== Fecal metabolites of mice fed a high-fat diet compared with a control diet ==

Mice were fed either a high-fat diet, which induces obesity and fatty liver, or a control diet. Their feces were analysed by untargeted hydrophilic-interaction LC-MS/MS. Fecal metabolites reflect undigested diet, host secretions such as bile acids, and gut microbial metabolism.

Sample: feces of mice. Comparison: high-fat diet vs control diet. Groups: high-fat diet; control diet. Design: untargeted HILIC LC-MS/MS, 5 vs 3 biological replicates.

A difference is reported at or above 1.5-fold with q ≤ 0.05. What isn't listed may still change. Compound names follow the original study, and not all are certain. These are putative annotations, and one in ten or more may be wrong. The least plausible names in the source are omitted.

Of 326 compounds compared, 59 were higher and 64 lower in “high-fat diet” than in “control diet”.

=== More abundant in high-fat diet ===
Lactic acid: 210×, 5/5 agree; 1-Methylxanthine: 25×, 5/5 agree; Ser-Leu: 12×, 5/5 agree; PE 18:0_20:4: 9.4×, 5/5 agree; LPC 22:6: 9.1×, 5/5 agree; LPC 20:4: 8.9×, 5/5 agree; Ala-Phe: 8.4×, 5/5 agree; CAR 5:0: 7.7×, 5/5 agree; PE 18:1_20:4: 6.8×, 5/5 agree; Glutamine: 6.6×, 5/5 agree; Valine: 6.3×, 5/5 agree; Phenylalanine: 5.7×, 5/5 agree; Creatine: 5.5×, 5/5 agree; Val-Ser: 5.4×, 5/5 agree; Lys-Thr: 5.2×, 5/5 agree; Tyr-Ala: 5.2×, 5/5 agree; Taurodeoxycholic acid: 5×, 5/5 agree; PC 18:0_22:6: 4.9×, 5/5 agree; Thr-Leu: 4.7×, 5/5 agree; 3-Ureidopropionic acid: 4.4×, 5/5 agree; Leu-Arg: 4.4×, 5/5 agree; Phe-Thr: 4.4×, 5/5 agree; CAR 18:0: 4.3×, 5/5 agree; CAR 4:0: 4.2×, 5/5 agree; gamma-Glu-Leu: 4.1×, 5/5 agree; Tyr-Ile: 4×, 5/5 agree; Leu-Thr: 3.9×, 5/5 agree.
Thr-Ala: 3.9×, 5/5 agree; Lys-Gln: 3.6×, 5/5 agree; Pro-Ala: 3.6×, 5/5 agree; Leu-Val or Val-Ile: 3.6×, 5/5 agree; Ile-Ser: 3.5×, 5/5 agree; Thr-Thr: 3.4×, 5/5 agree; Thr-Ser: 3.4×, 5/5 agree; Val-Val: 3.2×, 5/5 agree; Leu-Ala: 3.1×, 5/5 agree; Ile-Gly: 3×, 5/5 agree; Leucine: 3×, 5/5 agree; Val-Met: 2.9×, 5/5 agree; Serine: 2.9×, 5/5 agree; CAR 16:0: 2.8×, 5/5 agree; LPE 20:4: 2.8×, 5/5 agree; N-Acetylglucosamine: 2.7×, 5/5 agree; Leu-Asp: 2.7×, 5/5 agree; Ile-Pro: 2.6×, 5/5 agree; Met-Pro: 2.5×, 5/5 agree; Leu-Trp: 2.5×, 5/5 agree; Methionine: 2.5×, 5/5 agree; Phe-Val: 2.5×, 5/5 agree; Lys-Ala: 2.5×, 5/5 agree; Arachidonic acid: 2.4×, 5/5 agree; Val-Ala: 2.4×, 5/5 agree; Pro-Ile: 2.3×, 5/5 agree; Pro-Val: 2.3×, 5/5 agree.
Phe-Gln: 2.3×, 5/5 agree; Phe-Arg: 2.3×, 5/5 agree; Alanine: 2.2×, 5/5 agree; Tyr-Val: 2.2×, 5/5 agree; gamma-Glu-Val: 1.9×, 5/5 agree.

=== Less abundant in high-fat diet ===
Ferulic acid: 170×, 5/5 agree; Tryptamine: 140×, 5/5 agree; 5-Hydroxyindoleacetic acid: 79×, 5/5 agree; Equol: 51×, 5/5 agree; Enterolactone: 47×, 5/5 agree; Pyridoxine: 39×, 5/5 agree; Hydrocinnamic acid: 38×, 5/5 agree; Phe-Gly: 21×, 5/5 agree; Histamine: 9.8×, 5/5 agree; Stachydrine: 9.4×, 5/5 agree.
Indole-3-propionic acid: 9.2×, 5/5 agree; Azelaic acid: 8.4×, 5/5 agree; Tyramine: 8.3×, 5/5 agree; Dihydroferulic acid: 8.1×, 4/5 agree; Adenine: 7.7×, 5/5 agree; Sebacic acid: 7.6×, 5/5 agree; 4-Acetamidobutanoic acid: 7.3×, 5/5 agree; Suberic acid: 7.2×, 5/5 agree; 5'-Methylthioadenosine: 6.3×, 5/5 agree; Kynurenic acid: 6.3×, 5/5 agree.
Betaine: 5.8×, 5/5 agree; Deoxyadenosine: 5.2×, 5/5 agree; Imidazoleacetic acid: 5.1×, 5/5 agree; Adenosine: 4.9×, 5/5 agree; Lys-Asp: 4.9×, 5/5 agree; Pseudouridine: 4.8×, 5/5 agree; Uridine: 4.8×, 5/5 agree; Nicotinic acid: 4.4×, 5/5 agree; N-Acetylcadaverine: 4.3×, 5/5 agree; Val-Gly: 4.1×, 5/5 agree.
Dihydrothymine: 4.1×, 5/5 agree; Caprylic acid: 3.9×, 5/5 agree; 13-HODE: 3.8×, 5/5 agree; 5-Methyluridine: 3.7×, 5/5 agree; PE 34:2: 3.7×, 5/5 agree; Guanine: 3.6×, 5/5 agree; Thiamine: 3.6×, 5/5 agree; Ala-Pro: 3.6×, 5/5 agree; N-Acetylarginine: 3.5×, 5/5 agree; N-Acetylglutamic acid: 3.4×, 5/5 agree.
alpha-Linolenic acid: 3.3×, 5/5 agree; Glutamic acid: 3.2×, 5/5 agree; N-Acetylhistidine: 3.1×, 5/5 agree; Maltotriose: 3.1×, 5/5 agree; Xanthosine: 2.9×, 5/5 agree; Pyridoxal: 2.8×, 5/5 agree; MG 18:2: 2.7×, 5/5 agree; Benzoic acid: 2.6×, 5/5 agree; 2-Hydroxyglutaric acid: 2.6×, 5/5 agree; Pro-Hyp: 2.6×, 5/5 agree.
Maltose: 2.6×, 5/5 agree; 3-Methylhistidine: 2.5×, 5/5 agree; Inosine: 2.5×, 5/5 agree; Methylsuccinic acid or Ethylmalonic acid: 2.5×, 5/5 agree; Hypoxanthine: 2.5×, 5/5 agree; LPC 18:2: 2.4×, 5/5 agree; Guanidoacetic acid: 2.4×, 5/5 agree; Glutaric acid: 2.3×, 5/5 agree; 2-Oxoglutaric acid: 2.3×, 5/5 agree; Cytosine: 2.2×, 5/5 agree.
(S)-3-Aminoisobutyric acid: 2.2×, 5/5 agree; N-Acetylaspartic acid: 2.1×, 5/5 agree; Butyric acid: 2×, 5/5 agree; Pro-Gln: 1.7×, 5/5 agree.

On the high-fat diet, feces contain more of many short dipeptides and most free amino acids, and more acylcarnitines and lysophospholipids carrying arachidonate or DHA. They contain much less of plant-derived phenolics and their microbial products, such as ferulic and dihydroferulic acid, equol, enterolactone and hydrocinnamic acid. Those losses most likely reflect less plant material in the high-fat diet, so some differences may stem from diet ingredients other than fat.